Title: Arabidopsis thaliana Col-0 rosette leaf metabolites at night versus mid-afternoon

Rosette leaves of three-week-old soil-grown Arabidopsis thaliana Col-0 plants, kept on a 14 h light/10 h dark cycle, were harvested 18 h after lights-on (3 am, in darkness) and 6 h after lights-on (3 pm, in the light). Polar and semi-polar metabolites such as sugars, organic acids and amino acids were extracted in ethanol, silylated and measured by gas chromatography-mass spectrometry. Arabidopsis is a C3 plant that takes up CO2 during the day, so this comparison gives a reference for day/night metabolite rhythms in CAM plants.

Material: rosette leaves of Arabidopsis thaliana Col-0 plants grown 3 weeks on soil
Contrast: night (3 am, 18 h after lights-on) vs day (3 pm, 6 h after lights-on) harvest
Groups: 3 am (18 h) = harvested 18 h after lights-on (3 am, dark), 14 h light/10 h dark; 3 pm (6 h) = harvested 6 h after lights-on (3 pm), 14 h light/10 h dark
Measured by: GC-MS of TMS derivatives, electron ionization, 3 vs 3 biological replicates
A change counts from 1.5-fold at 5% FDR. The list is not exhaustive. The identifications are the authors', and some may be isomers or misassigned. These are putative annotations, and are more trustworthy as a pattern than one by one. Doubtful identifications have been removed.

Of 51 compounds compared, none was higher and 1 lower in “3 am (18 h)” than in “3 pm (6 h)”.

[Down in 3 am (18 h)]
name	fold_change	consistent_replicates
Glyceric acid	3.4x	3/3

Glyceric acid was lower in the night-time leaves, by about 3.4-fold. Glycerate is an intermediate of photorespiration, which runs only when leaves photosynthesise in the light. The same low level was also seen in leaves sampled at midnight and 6 am, both in darkness.